Positive-ion lipid profile of mouse RANKL-differentiated osteoclasts

Osteoclasts were produced by culturing mouse bone marrow macrophages with M-CSF and RANKL for five days. Their lipid extracts were analysed by reversed-phase LC-MS in positive ionization mode. This mode readily detects phosphatidylcholines, neutral lipids such as triacylglycerols and cholesteryl esters, and ceramides.

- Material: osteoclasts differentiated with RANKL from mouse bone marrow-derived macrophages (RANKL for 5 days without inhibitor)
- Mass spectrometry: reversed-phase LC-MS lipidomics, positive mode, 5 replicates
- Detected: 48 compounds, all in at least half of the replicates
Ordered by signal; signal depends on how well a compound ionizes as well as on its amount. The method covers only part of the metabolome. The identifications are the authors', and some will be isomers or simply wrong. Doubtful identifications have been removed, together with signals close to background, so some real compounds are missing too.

- PC 16:0_20:4
- PC 18:1_18:1
- PC 16:0_18:2
- PC 18:1_20:4
- PC 16:0_22:6
- PC 18:0_22:4
- PC 18:0_20:3
- PC 18:1_22:6
- Coenzyme Q9
- TG 18:1_18:1_18:2
- PE O-18:1_22:4
- LPC 18:0
- Cer 18:1;O2/24:0
- PE O-16:1_18:1
- PC 18:0_22:6
- PS 18:0_20:4
- PE 18:0_20:3
- PE O-18:1_18:1
- PS 18:0_22:6
- PS 18:0_22:4
- TG 18:1_18:1_20:1
- PS 18:1_18:1
- BMP 18:1_22:6
- BMP 18:1_18:1
- PS 16:0_18:1
- Cer 18:1;O2/22:0
- PC 18:0_18:0
- TG 18:0_18:0_18:1
- DG 18:0_20:4
- TG 16:0_18:2_18:3
- DG 18:0_18:1
- PE 16:0_18:0
- TG 18:0_18:1_22:4
- BMP 18:1_18:2
- PE 16:0_16:1
- LPC O-16:0
- PS 16:0_20:4
- CE 20:4
- HexCer 18:1;O2/16:0
- DG 18:1_18:2
- PE O-18:1_16:0
- PS 16:0_22:6
- LPC O-18:0
- CE 18:2
- PE O-16:1_16:0
- BMP 16:1_18:1
- PI 36:2
- CE 16:1

Phosphatidylcholines dominate the list, led by arachidonoyl- and oleoyl-containing species. Coenzyme Q9, the main ubiquinone of mice, is prominent. Several species of bis(monoacylglycero)phosphate, a lipid characteristic of late endosomes and lysosomes, are also detected.